== TG 14:0_34:2 ==

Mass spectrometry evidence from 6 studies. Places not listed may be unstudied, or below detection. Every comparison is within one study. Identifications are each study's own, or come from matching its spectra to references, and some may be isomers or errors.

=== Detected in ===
N/TERT-1 cells (Homo sapiens) [1 study]
blood serum (Homo sapiens) [1 study]
blood plasma (Homo sapiens) [1 study]
breast cancer cell lines (Homo sapiens) [1 study]
EO771 cells (Mus musculus) [1 study]
blubber (Tursiops truncatus) [1 study]

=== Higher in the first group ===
6 months after COVID-19 hospitalization vs healthy controls [EDTA blood plasma of adults]: 1.9-fold (n=28)
6-month convalescence vs acute COVID-19 [EDTA blood plasma of adults]: 2-fold (n=117)
palmitoleic acid (5 µM, 2 days) vs DMSO [mouse EO771 breast cancer cells]: 11-fold (n=3)